Cyclo(Leu-Pro)

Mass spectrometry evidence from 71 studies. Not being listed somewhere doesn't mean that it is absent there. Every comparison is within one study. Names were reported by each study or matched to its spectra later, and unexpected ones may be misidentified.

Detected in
- feces (Mus musculus): 7 studies
- cecal contents (Gallus gallus): 4 studies
- feces (Homo sapiens): 4 studies
- rumen fluid (Bos taurus): 3 studies
- saliva (Homo sapiens): 3 studies
- blood plasma (Homo sapiens): 3 studies
- blood serum (Homo sapiens): 2 studies
- feces (Sus scrofa): 2 studies
- intestinal contents (Acrossocheilus fasciatus): 1 study
- fruiting body (Auricularia heimuer): 1 study
- cultured cells (Bacillus siamensis): 1 study
- cultured cells (Bacteria): 1 study
- rumen fluid (Capra hircus): 1 study
- mycelium (Fusarium oxysporum): 1 study
- jejunal contents (Gallus gallus): 1 study
- tuber (Gastrodia elata with Heyndrickxia coagulans): 1 study
- mycelium (Glomerella cingulata): 1 study
- cultured cells (Hannaella zeae): 1 study
- urine (Homo sapiens): 1 study
- breast milk (Homo sapiens): 1 study
- cultured cells (Klebsiella pneumoniae): 1 study
- intestinal contents (Micropterus salmoides): 1 study
- colorectal tumor (Mus musculus): 1 study
- colonic contents (Mus musculus): 1 study
- cecal content (Mus musculus): 1 study
- blood plasma (Mus musculus): 1 study
- colon contents (Mus musculus): 1 study
- rumen contents (Ovis aries): 1 study
- cultured cells (Proteus mirabilis): 1 study
- cecal contents (Rattus norvegicus): 1 study
- cultured cells (Saccharomyces cerevisiae): 1 study
- intestinal contents (Siniperca chuatsi): 1 study
- blood serum (Sus scrofa): 1 study
- cultured cells (Trichosporon asahii): 1 study
- mycelium (Verticillium dahliae): 1 study
- cultured cells (Vibrio harveyi): 1 study
- agricultural soil (microbial community): 1 study
- stinky tofu brine (microbial community with Glycine max): 1 study
- rhizosphere soil (microbial community with Arachis hypogaea): 1 study

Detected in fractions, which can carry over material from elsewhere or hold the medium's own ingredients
- cultured cells, culture medium (Acinetobacter lwoffii): 1 study
- root apoplastic fluid, culture medium (Brassica rapa with Pseudomonas sp.): 1 study
- flower, culture medium (Dendrobium officinale): 1 study
- cultured cells, culture medium (Enterococcus faecalis): 1 study
- cultured cells, culture medium (Enterococcus faecium): 1 study
- Ect1/E6E7 cells, culture medium (Homo sapiens): 1 study
- Ect1/E6E7 cells, culture medium (Homo sapiens with Acinetobacter lwoffii): 1 study
- cultured cells, culture medium (Klebsiella aerogenes): 1 study
- cultured cells, culture medium (Lacticaseibacillus rhamnosus): 1 study
- cultured cells, culture medium (Limosilactobacillus fermentum): 1 study
- cultured cells, culture medium (Morganella morganii): 1 study
- cultured cells, culture medium (Myxococcus xanthus): 1 study
- cultured cells, culture medium (Proteus mirabilis): 1 study
- cultured cells, culture medium (Providencia stuartii): 1 study
- cultured cells, culture medium (Rhizopus microsporus): 1 study
- cultured cells, culture medium (Saccharomyces cerevisiae): 1 study
- cultured cells, culture medium (Staphylococcus aureus): 1 study
- cultured cells, culture medium (Streptomyces sp. HU2014): 1 study
- cultured cells, culture medium (microbial community): 1 study
- synthetic bacterial community culture, culture medium (microbial community): 1 study
- in vitro gut fermenter, ascending colon compartment, culture medium (microbial community): 1 study
- in vitro gut fermenter, transverse colon compartment, culture medium (microbial community): 1 study
- in vitro gut fermenter, descending colon compartment, culture medium (microbial community): 1 study

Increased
- Vibrio harveyi cells; Scytosiphon lomentaria polysaccharides vs untreated: 2.1× (n=6)

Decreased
- Changsha stinky tofu fermentation brine; 60 days vs 0 days of fermentation: 2.5× (n=6)